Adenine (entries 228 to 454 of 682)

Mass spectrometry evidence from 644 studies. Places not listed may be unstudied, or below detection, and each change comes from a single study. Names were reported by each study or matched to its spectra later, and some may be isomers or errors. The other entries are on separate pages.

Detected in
* bronchial epithelial lining fluid (Homo sapiens) | 1 study
* Ramos cells (Homo sapiens) | 1 study
* colorectal cancer organoids (Homo sapiens) | 1 study
* B cells (Homo sapiens with Human gammaherpesvirus 4) | 1 study
* PC-3M cells (Homo sapiens) | 1 study
* sweat (Homo sapiens) | 1 study
* U2OS cells (Homo sapiens) | 1 study
* HEK293T cells (Homo sapiens) | 1 study
* patient-derived xenograft tumor (Homo sapiens with Mus musculus) | 1 study
* breast tumor (Homo sapiens) | 1 study
* meconium (Homo sapiens) | 1 study
* HepaRG cells (Homo sapiens) | 1 study
* U-87 MG cells (Homo sapiens) | 1 study
* MIA PaCa-2 cells (Homo sapiens) | 1 study
* uterine fluid (Homo sapiens) | 1 study
* MCF-7 cells (Homo sapiens) | 1 study
* HSC-3 cells (Homo sapiens) | 1 study
* ciPTEC-14.4 cells (Homo sapiens) | 1 study
* NCI-H295R cells (Homo sapiens) | 1 study
* milk (Homo sapiens) | 1 study
* glioblastoma xenograft (Homo sapiens with Mus musculus) | 1 study
* neuroepithelial stem cells (Homo sapiens) | 1 study
* H9 embryonic stem cells (Homo sapiens) | 1 study
* Jurkat cells (Homo sapiens) | 1 study
* MOLT-16 cells (Homo sapiens) | 1 study
* regulatory T cells (Homo sapiens) | 1 study
* ascending aorta (Homo sapiens) | 1 study
* colorectum (Homo sapiens) | 1 study
* OVCAR-8 cells (Homo sapiens) | 1 study
* in vitro-differentiated adipocytes (Homo sapiens) | 1 study
* THP-1 cells (Homo sapiens) | 1 study
* pancreas (Homo sapiens) | 1 study
* Panc 10.05 cells (Homo sapiens) | 1 study
* leaf (Hordeum vulgare) | 1 study
* ISE6 cells (Ixodes scapularis) | 1 study
* ISE6 cells (Ixodes scapularis with Anaplasma phagocytophilum) | 1 study
* ISE6 cells (Ixodes scapularis with Borrelia burgdorferi) | 1 study
* ISE6 cells (Ixodes scapularis with Rickettsia buchneri) | 1 study
* leaf (Kandelia obovata) | 1 study
* leaf (Knautia arvensis) | 1 study
* fine root (Knautia arvensis) | 1 study
* cultured cells (Lactiplantibacillus plantarum) | 1 study
* leaf (Lathyrus pratensis) | 1 study
* fine root (Lathyrus pratensis) | 1 study
* promastigotes (Leishmania donovani) | 1 study
* leaf (Lotus corniculatus) | 1 study
* fine root (Lotus corniculatus) | 1 study
* bud (Lycium barbarum) | 1 study
* forewing (Lycorma delicatula) | 1 study
* anterior insular cortex (Macaca fascicularis) | 1 study
* parietal cortex (Macaca fascicularis) | 1 study
* primary visual cortex (Macaca fascicularis) | 1 study
* colon (Macaca fascicularis) | 1 study
* hepatopancreas (Macrobrachium nipponense) | 1 study
* flower bud (Malus domestica) | 1 study
* feces (Manis javanica with Manis pentadactyla) | 1 study
* root (Medicago sativa) | 1 study
* seed (Medicago truncatula) | 1 study
* leaf (Medicago x varia) | 1 study
* fine root (Medicago x varia) | 1 study
* chondrocytes (Mus musculus) | 1 study
* duodenal contents (Mus musculus) | 1 study
* jejunal contents (Mus musculus) | 1 study
* ileal contents (Mus musculus) | 1 study
* brown adipocytes (Mus musculus) | 1 study
* sperm (Mus musculus) | 1 study
* skin (Mus musculus) | 1 study
* blood (Mus musculus) | 1 study
* dorsal skin (Mus musculus) | 1 study
* feces (Mus musculus with Chlamydia muridarum) | 1 study
* C2C12 cells (Mus musculus) | 1 study
* oral squamous cell carcinoma (Mus musculus) | 1 study
* heart left ventricle (Mus musculus) | 1 study
* feces (Mus musculus with Rhizopus microsporus) | 1 study
* Kupffer cells (Mus musculus) | 1 study
* hepatocellular carcinoma (Mus musculus) | 1 study
* BV-2 cells (Mus musculus) | 1 study
* frontal lobe (Mus musculus) | 1 study
* MSIE cells (Mus musculus) | 1 study
* MC3T3-E1 cells (Mus musculus) | 1 study
* left ventricle (Mus musculus) | 1 study
* mammary epithelial organoids (Mus musculus) | 1 study
* liver tumor (Mus musculus) | 1 study
* CD4+ T cells (Mus musculus) | 1 study
* lung (Mus musculus) | 1 study
* J2 macrophages (Mus musculus) | 1 study
* J2 macrophages (Mus musculus with Cowpox virus) | 1 study
* gut contents (Mus musculus) | 1 study
* intestinal contents (Mus musculus with Escherichia coli) | 1 study
* stomach (Mus musculus) | 1 study
* NIH-3T3 cells (Mus musculus) | 1 study
* small intestinal content (Mus musculus) | 1 study
* epididymal white adipose tissue (Mus musculus) | 1 study
* skeletal muscle (Mus musculus) | 1 study
* visceral white adipose tissue (Mus musculus) | 1 study
* embryonic stem cells (Mus musculus) | 1 study
* prostate (Mus musculus) | 1 study
* placenta (Mus musculus) | 1 study
* fetal serum (Mus musculus) | 1 study
* entorhinal cortex (Mus musculus) | 1 study
* primary visual cortex (Mus musculus) | 1 study
* induced renal tubular epithelial cells (Mus musculus) | 1 study
* mIMCD-3 cells (Mus musculus) | 1 study
* peritoneal macrophages (Mus musculus) | 1 study
* renal cortex (Mus musculus) | 1 study
* renal medulla (Mus musculus) | 1 study
* striatum (Mus musculus) | 1 study
* articular cartilage (Mus musculus) | 1 study
* bone marrow monocytes (Mus musculus) | 1 study
* cultured cells (Mycobacterium tuberculosis) | 1 study
* cultured cells (Mycolicibacterium smegmatis) | 1 study
* leaf (Nicotiana benthamiana) | 1 study
* leaf (Nicotiana tabacum with Bacillus velezensis) | 1 study
* root (Nicotiana tabacum) | 1 study
* cultured cells (Nostoc sp.) | 1 study
* blood serum (Oreochromis niloticus) | 1 study
* blood plasma (Oryctolagus cuniculus) | 1 study
* longissimus dorsi muscle (Oryctolagus cuniculus) | 1 study
* abdominal aorta (Oryctolagus cuniculus) | 1 study
* seed (Oryza sativa) | 1 study
* seedling (Oryza sativa) | 1 study
* colonic contents (Ovis aries) | 1 study
* rumen contents (Ovis aries) | 1 study
* milk (Ovis aries) | 1 study
* feces (Panthera tigris altaica) | 1 study
* rhizome (Paris polyphylla) | 1 study
* cultured cells (Pelagibacterales bacterium LSUCC0261) | 1 study
* hepatopancreas (Penaeus vannamei) | 1 study
* mycelium (Penicillium italicum) | 1 study
* root (Peucedanum praeruptorum) | 1 study
* stem (Peucedanum praeruptorum) | 1 study
* leaf (Peucedanum praeruptorum) | 1 study
* flower (Peucedanum praeruptorum) | 1 study
* fruit (Peucedanum praeruptorum) | 1 study
* pod (Phaseolus vulgaris) | 1 study
* leaf (Piper sarmentosum) | 1 study
* flower (Piper sarmentosum) | 1 study
* fruit (Piper sarmentosum) | 1 study
* root (Piper sarmentosum) | 1 study
* stem (Piper sarmentosum) | 1 study
* hemolymph (Plagiodera versicolora) | 1 study
* leaf (Plantago lanceolata) | 1 study
* fine root (Plantago lanceolata) | 1 study
* leaf (Plantago media) | 1 study
* fine root (Plantago media) | 1 study
* herbal preparation (Polygala tenuifolia with Panax ginseng with Wolfiporia cocos with Acorus tatarinowii) | 1 study
* cultured cells (Prochlorococcus marinus) | 1 study
* cultured cells (Proteus mirabilis) | 1 study
* leaf (Prunella vulgaris) | 1 study
* fine root (Prunella vulgaris) | 1 study
* root (Prunus mume with Prunus persica) | 1 study
* root (Prunus mume) | 1 study
* cultured cells (Prymnesium polylepis) | 1 study
* cultured cells (Pseudomonas aeruginosa) | 1 study
* cultured cells (Pseudomonas putida) | 1 study
* leaf (Ranunculus acris) | 1 study
* fine root (Ranunculus acris) | 1 study
* brain (Rattus norvegicus) | 1 study
* colon (Rattus norvegicus) | 1 study
* intestinal contents (Rattus norvegicus) | 1 study
* urine (Rattus norvegicus) | 1 study
* INS-1 cells (Rattus norvegicus) | 1 study
* NRK-49F cells (Rattus norvegicus) | 1 study
* flower (Salix songarica) | 1 study
* leaf (Salix songarica) | 1 study
* gill (Scapharca subcrenata) | 1 study
* intestine (Seriola dumerili) | 1 study
* midgut (Sesamia inferens) | 1 study
* root tip (Solanum lycopersicum) | 1 study
* fruit (Solanum lycopersicum) | 1 study
* tuber (Solanum tuberosum) | 1 study
* leaf (Solanum tuberosum with Phytophthora infestans) | 1 study
* seed (Sorghum bicolor) | 1 study
* biofilm (Streptococcus mutans) | 1 study
* cultured cells (Streptococcus pyogenes) | 1 study
* cultured cells (Streptomyces ambofaciens) | 1 study
* cultured cells (Streptomyces clavuligerus) | 1 study
* cultured cells (Streptomyces virginiae) | 1 study
* embryo (Strongylocentrotus purpuratus) | 1 study
* immature Sertoli cells (Sus scrofa) | 1 study
* blood plasma (Sus scrofa) | 1 study
* cecal content (Sus scrofa) | 1 study
* colon contents (Sus scrofa) | 1 study
* placenta (Sus scrofa) | 1 study
* liver (Sus scrofa) | 1 study
* heart (Sus scrofa) | 1 study
* jejunal contents (Sus scrofa) | 1 study
* cultured cells (Synechococcus sp.) | 1 study
* leaf (Taraxacum officinale) | 1 study
* fine root (Taraxacum officinale) | 1 study
* larva (Thitarodes xiaojinensis) | 1 study
* larva (Thitarodes xiaojinensis with Ophiocordyceps sinensis) | 1 study
* fruiting body (Tremella fuciformis) | 1 study
* cultured cells (Trichosporon asahii) | 1 study
* leaf (Trisetum flavescens) | 1 study
* fine root (Trisetum flavescens) | 1 study
* anther (Triticum aestivum with Fusarium graminearum) | 1 study
* leaf (Triticum aestivum) | 1 study
* leaf (Vicia cracca) | 1 study
* fine root (Vicia cracca) | 1 study
* flower (Vitex negundo) | 1 study
* stem (Vitex negundo) | 1 study
* leaf (Vitex negundo) | 1 study
* wine (Vitis vinifera) | 1 study
* cane (Vitis vinifera) | 1 study
* cultured cells (Yarrowia lipolytica) | 1 study
* rhizosphere soil (microbial community with Toona sinensis) | 1 study
* rhizosphere soil (microbial community with Vernicia fordii) | 1 study
* rhizosphere soil (microbial community with Cornus wilsoniana) | 1 study
* rhizosphere soil (microbial community) | 1 study
* fermented mung bean sour liquid (microbial community with Vigna radiata) | 1 study
* salt marsh sediment (microbial community) | 1 study
* grassland soil (microbial community) | 1 study
* pasture forage (microbial community) | 1 study
* rhizosphere soil (microbial community with Nicotiana tabacum with Glycine max) | 1 study
* compost (microbial community) | 1 study
* forest soil (microbial community) | 1 study
* soil (microbial community with Glycine max) | 1 study
* hindgut (microbial community with Apis mellifera) | 1 study
* rhizosphere soil (microbial community with Solanum lycopersicum) | 1 study
* rhizosphere soil (microbial community with Solanum lycopersicum with Ralstonia solanacearum) | 1 study
* rhizosphere soil (microbial community with Zea mays) | 1 study
* rhizosphere soil (microbial community with Carthamus tinctorius) | 1 study
* agricultural soil (microbial community) | 1 study
* compost (microbial community with Agaricus bisporus) | 1 study
* fermented soybean (microbial community with Glycine max) | 1 study
* fermented vegetable (microbial community with Brassica napus with Allium chrysanthum) | 1 study